LPG 17:0

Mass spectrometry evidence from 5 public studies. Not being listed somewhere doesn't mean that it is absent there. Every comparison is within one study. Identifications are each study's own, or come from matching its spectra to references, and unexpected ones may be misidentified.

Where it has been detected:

  cultured cells (Bacillus siamensis)  1 study
  cecal contents (Gallus gallus)  1 study
  enrichment culture (microbial community)  1 study

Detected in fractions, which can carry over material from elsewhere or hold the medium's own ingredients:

  cultured cells, membranes (Akkermansia muciniphila)  1 study
  cultured cells, membranes (Escherichia coli)  1 study
  cultured cells, membranes (Fusobacterium nucleatum)  1 study
  synthetic bacterial community culture, culture medium (microbial community)  1 study